== TG 14:0_14:0_16:0 ==

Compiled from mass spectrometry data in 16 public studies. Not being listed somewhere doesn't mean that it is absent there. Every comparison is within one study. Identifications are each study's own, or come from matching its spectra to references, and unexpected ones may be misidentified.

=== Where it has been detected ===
blood serum (Homo sapiens); 2 studies
coelomic fluid (Azumapecten farreri); 1 study
whole adult (Drosophila melanogaster); 1 study
blood plasma (Homo sapiens); 1 study
breast milk (Homo sapiens); 1 study
tear fluid (Homo sapiens); 1 study
HepG2 cells (Homo sapiens); 1 study
PANC-1 cells (Homo sapiens); 1 study
blood plasma (Mus musculus); 1 study
liver (Mus musculus); 1 study
skin (Mus musculus); 1 study
colon (Mus musculus); 1 study
retina (Mus musculus); 1 study
cultured cells (Mycobacterium smegmatis); 1 study
liver (Sus scrofa); 1 study
larva (Tenebrio molitor); 1 study

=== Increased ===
human HepG2 hepatoma cells; palmitate (0.25 mM, 24 h) vs untreated: 4.1-fold (n=3)

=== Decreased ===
serum of adult COVID-19 patients without major comorbidities; fatal vs asymptomatic COVID-19: 9.8-fold (n=16)
human tear fluid collected on Schirmer strips; dry eye disease vs healthy: 1.8-fold (n=3)